# SM 18:0;O2/18:1

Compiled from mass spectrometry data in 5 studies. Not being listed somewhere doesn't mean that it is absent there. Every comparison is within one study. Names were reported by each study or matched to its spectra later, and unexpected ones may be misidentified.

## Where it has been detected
* blood serum (Homo sapiens); 1 study
* brain (Mus musculus); 1 study
* brain (Rattus norvegicus); 1 study
* blood serum (Rattus norvegicus); 1 study
* hippocampus (Rattus norvegicus); 1 study

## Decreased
* middle cerebral artery occlusion stroke vs sham surgery, in brain of rats: 9× (n=6)